## Bile acid composition of gallbladder bile from Western diet-fed mice (Mus musculus)

Mice were fed a Western diet under a normal light cycle, a model of metabolic dysfunction-associated steatohepatitis (MASH). After a six-hour fast, bile was taken from the gallbladder by puncture and bile acids were measured by targeted LC-MS/MS. In mice, the liver conjugates bile acids mainly with taurine and makes muricholic acids, which humans largely lack.

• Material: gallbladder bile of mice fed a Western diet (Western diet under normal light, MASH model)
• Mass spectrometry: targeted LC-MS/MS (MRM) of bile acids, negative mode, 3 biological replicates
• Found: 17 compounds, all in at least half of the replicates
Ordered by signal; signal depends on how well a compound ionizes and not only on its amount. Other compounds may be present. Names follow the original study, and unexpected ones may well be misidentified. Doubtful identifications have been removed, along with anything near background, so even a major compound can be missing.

• Taurocholic acid
• Tauro-beta-muricholic acid
• Tauro-omega-muricholic acid
• Taurohyodeoxycholic acid or Tauroursodeoxycholic acid
• Cholic acid
• beta-Muricholic acid
• Taurohyocholic acid
• Taurochenodeoxycholic acid 3-sulfate
• alpha-Muricholic acid
• Glycomuricholic acid
• Ursocholic acid
• Norcholic acid
• Chenodeoxycholic acid 3-sulfate
• Glycochenodeoxycholic acid
• Glycoursodeoxycholic acid
• Hyocholic acid
• Hyodeoxycholic acid

Taurocholic acid and tauro-beta-muricholic acid lead the list, followed by tauro-omega-muricholic acid, so taurine-conjugated species make up nearly all of the measured signal. Unconjugated and glycine-conjugated bile acids are present only in trace amounts, as expected for gallbladder bile in mice.